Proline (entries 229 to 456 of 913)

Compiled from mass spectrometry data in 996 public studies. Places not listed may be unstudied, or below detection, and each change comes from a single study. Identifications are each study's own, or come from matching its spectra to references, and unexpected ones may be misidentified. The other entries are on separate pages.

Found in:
• bulbil (Dioscorea polystachya) [1 study]
• cultured cells (Ditylum sp.) [1 study]
• carcass (Drosophila melanogaster) [1 study]
• whole body (Drosophila melanogaster) [1 study]
• hemolymph (Drosophila melanogaster) [1 study]
• muscle (Drosophila melanogaster) [1 study]
• cultured cells (Dunaliella sp.) [1 study]
• cultured cells (Edwardsiella tarda) [1 study]
• gut (Eisenia fetida) [1 study]
• whole organism (Eisenia fetida) [1 study]
• brain (Eleutheronema tetradactylum) [1 study]
• intestine (Eleutheronema tetradactylum) [1 study]
• biofilm (Enterococcus faecalis) [1 study]
• cultured cells (Enterococcus faecalis) [1 study]
• milk (Equus asinus) [1 study]
• blood plasma (Equus caballus) [1 study]
• milk (Equus caballus) [1 study]
• floral nectar (Eriobotrya japonica) [1 study]
• honey (Eriobotrya japonica) [1 study]
• blood serum (Felis catus) [1 study]
• feces (Felis catus) [1 study]
• cultured cells (Fistulifera pelliculosa) [1 study]
• root (Fragaria x ananassa) [1 study]
• fruit (Fragaria x ananassa) [1 study]
• mycelium (Fusarium oxysporum) [1 study]
• lung (Gallus gallus) [1 study]
• lung (Gallus gallus with Avian orthoavulavirus 1) [1 study]
• blood plasma (Gallus gallus) [1 study]
• blood plasma (Gallus gallus with Mycoplasma synoviae) [1 study]
• seminal plasma (Gallus gallus) [1 study]
• breast muscle (Gallus gallus) [1 study]
• feces (Gallus gallus) [1 study]
• liver (Gallus gallus) [1 study]
• subcutaneous adipose tissue (Gallus gallus domesticus) [1 study]
• fruit flesh (Garcinia mangostana) [1 study]
• tuber (Gastrodia elata with Heyndrickxia coagulans) [1 study]
• cultured cells (Gephyrocapsa oceanica) [1 study]
• leaf (Ginkgo biloba) [1 study]
• mycelium (Glomerella cingulata) [1 study]
• hemolymph (Glossina morsitans morsitans) [1 study]
• hypocotyl (Glycine max with Rhizoctonia solani) [1 study]
• fermented soybean (Glycine max) [1 study]
• tempeh (Glycine max with Rhizopus sp.) [1 study]
• leaf (Glycine max) [1 study]
• root (Glycine max) [1 study]
• seed (Glycine max) [1 study]
• stem (Glycine max) [1 study]
• leaf (Glycine soja) [1 study]
• root (Glycine soja) [1 study]
• cultured cells (Hannaella zeae) [1 study]
• cultured cells (Helicobacter pylori) [1 study]
• peripheral blood mononuclear cells (Homo sapiens) [1 study]
• erythroblasts (Homo sapiens) [1 study]
• SiHa cells (Homo sapiens) [1 study]
• nasal cavity (Homo sapiens) [1 study]
• iPSC-derived cardiomyocytes (Homo sapiens) [1 study]
• HONE-1 cells (Homo sapiens) [1 study]
• HL-60 cells (Homo sapiens) [1 study]
• T47D cells (Homo sapiens) [1 study]
• MT-4 cells (Homo sapiens) [1 study]
• HAP1 cells (Homo sapiens) [1 study]
• colorectal tumor (Homo sapiens) [1 study]
• carotid atherosclerotic plaque (Homo sapiens) [1 study]
• KGN cells (Homo sapiens) [1 study]
• NCI-H2452 cells (Homo sapiens) [1 study]
• bronchoalveolar lavage fluid (Homo sapiens with Mycoplasma pneumoniae) [1 study]
• vaginal secretion (Homo sapiens) [1 study]
• iPSC-derived neural cells (Homo sapiens) [1 study]
• vagina (Homo sapiens) [1 study]
• brain organoids (Homo sapiens) [1 study]
• HCT116 cells (Homo sapiens) [1 study]
• Huh7 cells (Homo sapiens) [1 study]
• H1792 cells (Homo sapiens) [1 study]
• bronchoalveolar lavage fluid (Homo sapiens) [1 study]
• colostrum (Homo sapiens) [1 study]
• dried blood spot (Homo sapiens) [1 study]
• HepG2 cells (Homo sapiens) [1 study]
• diabetic foot ulcer (Homo sapiens with Staphylococcus aureus) [1 study]
• THLE-2 cells (Homo sapiens) [1 study]
• left atrial appendage (Homo sapiens) [1 study]
• monocytes (Homo sapiens) [1 study]
• CD14+ monocytes (Homo sapiens) [1 study]
• thrombus (Homo sapiens) [1 study]
• adipose tissue (Homo sapiens) [1 study]
• skin fibroblasts (Homo sapiens) [1 study]
• tear fluid (Homo sapiens) [1 study]
• seminal plasma (Homo sapiens) [1 study]
• platelets (Homo sapiens) [1 study]
• A549 cells (Homo sapiens with Alphainfluenzavirus influenzae) [1 study]
• pluripotent stem cells (Homo sapiens) [1 study]
• definitive endoderm (Homo sapiens) [1 study]
• kidney (Homo sapiens) [1 study]
• vitreous humor (Homo sapiens) [1 study]
• biliary organoids (Homo sapiens) [1 study]
• Hep3B cells (Homo sapiens) [1 study]
• podocytes (Homo sapiens) [1 study]
• SH-SY5Y cells (Homo sapiens) [1 study]
• gastric cancer cell lines (Homo sapiens) [1 study]
• AGS cells (Homo sapiens with Helicobacter pylori) [1 study]
• AGS cells (Homo sapiens with Helicobacter pylori with Latilactobacillus sakei) [1 study]
• corneal epithelial cells (Homo sapiens) [1 study]
• corneal epithelial cells (Homo sapiens with Panax notoginseng) [1 study]
• A2780/DDP cells (Homo sapiens) [1 study]
• breast (Homo sapiens) [1 study]
• bronchial epithelial lining fluid (Homo sapiens) [1 study]
• Ramos cells (Homo sapiens) [1 study]
• ARPE-19 cells (Homo sapiens) [1 study]
• B cells (Homo sapiens) [1 study]
• B cells (Homo sapiens with Human gammaherpesvirus 4) [1 study]
• PC-3M cells (Homo sapiens) [1 study]
• ciPTEC cells (Homo sapiens) [1 study]
• sweat (Homo sapiens) [1 study]
• Calu-3 cells (Homo sapiens) [1 study]
• skin (Homo sapiens) [1 study]
• patient-derived xenograft tumor (Homo sapiens with Mus musculus) [1 study]
• breast tumor (Homo sapiens) [1 study]
• meconium (Homo sapiens) [1 study]
• leukocytes (Homo sapiens) [1 study]
• HepaRG cells (Homo sapiens) [1 study]
• hepatocytes (Homo sapiens) [1 study]
• cerebrospinal fluid (Homo sapiens with Trypanosoma brucei) [1 study]
• blood plasma (Homo sapiens with Trypanosoma brucei) [1 study]
• MIA PaCa-2 cells (Homo sapiens) [1 study]
• oropharynx (Homo sapiens) [1 study]
• SCC13 cells (Homo sapiens) [1 study]
• semen (Homo sapiens) [1 study]
• MCF-7 cells (Homo sapiens) [1 study]
• HSC-3 cells (Homo sapiens) [1 study]
• ciPTEC-14.4 cells (Homo sapiens) [1 study]
• NCI-H295R cells (Homo sapiens) [1 study]
• activated T cells (Homo sapiens) [1 study]
• milk (Homo sapiens) [1 study]
• visceral adipose tissue (Homo sapiens) [1 study]
• glioblastoma xenograft (Homo sapiens with Mus musculus) [1 study]
• umbilical vein endothelial cells (Homo sapiens) [1 study]
• nasal mucus (Homo sapiens) [1 study]
• neuroepithelial stem cells (Homo sapiens) [1 study]
• H9 embryonic stem cells (Homo sapiens) [1 study]
• MOLT-16 cells (Homo sapiens) [1 study]
• regulatory T cells (Homo sapiens) [1 study]
• ascending aorta (Homo sapiens) [1 study]
• OVCAR-8 cells (Homo sapiens) [1 study]
• 786-O cells (Homo sapiens) [1 study]
• pancreas (Homo sapiens) [1 study]
• Panc 10.05 cells (Homo sapiens) [1 study]
• beer residue (Hordeum vulgare with Triticum dicoccon) [1 study]
• ISE6 cells (Ixodes scapularis) [1 study]
• ISE6 cells (Ixodes scapularis with Anaplasma phagocytophilum) [1 study]
• ISE6 cells (Ixodes scapularis with Borrelia burgdorferi) [1 study]
• ISE6 cells (Ixodes scapularis with Rickettsia buchneri) [1 study]
• mycelium (Kitasatospora aureofaciens) [1 study]
• cultured cells (Lactiplantibacillus plantarum) [1 study]
• fermented milk (Lactococcus lactis with Bos taurus) [1 study]
• whey (Lactococcus lactis with Bos taurus) [1 study]
• shoot (Lavandula angustifolia) [1 study]
• promastigotes (Leishmania lainsoni) [1 study]
• axenic amastigotes (Leishmania lainsoni) [1 study]
• hemolymph plasma (Litopenaeus vannamei with Vibrio parahaemolyticus) [1 study]
• shoot (Lotus burttii) [1 study]
• shoot (Lotus uliginosus) [1 study]
• bud (Lycium barbarum) [1 study]
• forewing (Lycorma delicatula) [1 study]
• anterior insular cortex (Macaca fascicularis) [1 study]
• parietal cortex (Macaca fascicularis) [1 study]
• primary visual cortex (Macaca fascicularis) [1 study]
• colon (Macaca fascicularis) [1 study]
• blood plasma (Macaca fascicularis with Plasmodium knowlesi) [1 study]
• bone marrow plasma (Macaca fascicularis with Plasmodium knowlesi) [1 study]
• blood plasma (Macaca mulatta with Plasmodium coatneyi) [1 study]
• bone marrow plasma (Macaca mulatta with Plasmodium knowlesi) [1 study]
• hepatopancreas (Macrobrachium rosenbergii) [1 study]
• fruit and vegetable juice (Malus domestica with Brassica oleracea with Rubus fruticosus with Citrus aurantiifolia with Zingiber officinale) [1 study]
• flower bud (Malus domestica) [1 study]
• feces (Manis javanica with Manis pentadactyla) [1 study]
• leaf (Medicago truncatula) [1 study]
• seed (Medicago truncatula) [1 study]
• cultured cells (Mesotaenium endlicherianum) [1 study]
• cultured cells (Microchloropsis gaditana) [1 study]
• cultured cells (Micromonas pusilla) [1 study]
• venom (Micrurus spixii) [1 study]
• venom (Micrurus surinamensis) [1 study]
• acute myeloid leukemia cells (Mus musculus) [1 study]
• bone marrow mesenchymal stromal cells (Mus musculus) [1 study]
• chondrocytes (Mus musculus) [1 study]
• LSK cells (Mus musculus) [1 study]
• duodenal contents (Mus musculus) [1 study]
• jejunal contents (Mus musculus) [1 study]
• ileal contents (Mus musculus) [1 study]
• enthesis interstitial fluid (Mus musculus) [1 study]
• lung (Mus musculus with Aspergillus fumigatus) [1 study]
• brown adipocytes (Mus musculus) [1 study]
• sperm (Mus musculus) [1 study]
• skin (Mus musculus) [1 study]
• blood (Mus musculus) [1 study]
• dorsal skin (Mus musculus) [1 study]
• C2C12 cells (Mus musculus) [1 study]
• oral squamous cell carcinoma (Mus musculus) [1 study]
• femur (Mus musculus) [1 study]
• heart left ventricle (Mus musculus) [1 study]
• group 2 innate lymphoid cells (Mus musculus) [1 study]
• eosinophils (Mus musculus) [1 study]
• feces (Mus musculus with Rhizopus microsporus) [1 study]
• Kupffer cells (Mus musculus) [1 study]
• medial prefrontal cortex (Mus musculus) [1 study]
• BV-2 cells (Mus musculus) [1 study]
• frontal lobe (Mus musculus) [1 study]
• feces (Mus musculus with Limosilactobacillus fermentum) [1 study]
• 4T1 tumor (Mus musculus) [1 study]
• KPC cells (Mus musculus) [1 study]
• MSIE cells (Mus musculus) [1 study]
• feces (Mus musculus with Saccharomyces boulardii) [1 study]
• mammary epithelial organoids (Mus musculus) [1 study]
• colorectal tumor (Mus musculus) [1 study]
• subcutaneous adipose tissue (Mus musculus) [1 study]
• lung (Mus musculus) [1 study]
• liver tumor (Mus musculus) [1 study]
• colonic contents (Mus musculus) [1 study]
• J2 macrophages (Mus musculus) [1 study]
• J2 macrophages (Mus musculus with Cowpox virus) [1 study]
• gut contents (Mus musculus) [1 study]
• intestinal contents (Mus musculus with Escherichia coli) [1 study]
• small intestinal content (Mus musculus) [1 study]
• lens (Mus musculus) [1 study]
• lens fiber cells (Mus musculus) [1 study]
• epididymal white adipose tissue (Mus musculus) [1 study]
• skeletal muscle (Mus musculus) [1 study]
• visceral white adipose tissue (Mus musculus) [1 study]
• embryonic stem cells (Mus musculus) [1 study]